Fecal bile acids in human infants with cholestatic jaundice compared with healthy infants

Stool from infants diagnosed with cholestatic jaundice was compared with stool from healthy infants, using a targeted bile acid panel measured by tandem mass spectrometry. Cholestatic jaundice reflects impaired bile secretion or flow, seen as raised conjugated bilirubin. Fewer bile acids may therefore reach the intestine, where gut bacteria deconjugate them and turn them into secondary bile acids.

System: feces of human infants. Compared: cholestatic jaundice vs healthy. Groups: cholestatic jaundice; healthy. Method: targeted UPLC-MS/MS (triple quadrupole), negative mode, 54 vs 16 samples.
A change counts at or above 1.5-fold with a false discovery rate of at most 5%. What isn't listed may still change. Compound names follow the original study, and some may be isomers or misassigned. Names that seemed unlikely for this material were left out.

Of 36 compounds compared, none was higher and 22 lower in “cholestatic jaundice” than in “healthy”.

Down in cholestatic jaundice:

| Compound | Fold |
| --- | --- |
| 7-Dehydrocholic acid | 250-fold |
| beta-Muricholic acid | 150-fold |
| Ursocholic acid | 110-fold |
| 7-Ketolithocholic acid | 75-fold |
| Norcholic acid | 63-fold |
| 3-Oxocholic acid | 48-fold |
| Allocholic acid | 37-fold |
| alpha-Muricholic acid | 35-fold |
| Cholic acid | 28-fold |
| Hyocholic acid | 22-fold |
| omega-Muricholic acid | 19-fold |
| Glycocholic acid | 17-fold |
| Deoxycholic acid | 13-fold |
| Taurocholic acid | 12-fold |
| alpha-Hyodeoxycholic acid | 8.8-fold |
| Ursodeoxycholic acid | 7.4-fold |
| Chenodeoxycholic acid | 6.8-fold |
| Taurolithocholic acid | 5-fold |
| Tauro-omega-muricholic acid | 4.4-fold |
| Murocholic acid | 2.8-fold |
| Glycohyodeoxycholic acid | 2-fold |
| Sulfolithocholylglycine | 1.5-fold |

Every bile acid that differs significantly is lower in cholestatic infants. The decrease spans primary acids such as cholic and chenodeoxycholic acid, oxidized forms such as 7-dehydrocholic and 7-ketolithocholic acid, secondary acids such as deoxycholic acid, and glycine and taurine conjugates, consistent with less bile reaching the gut. Infant stool also varies with age and feeding, and the groups were not described as matched for these.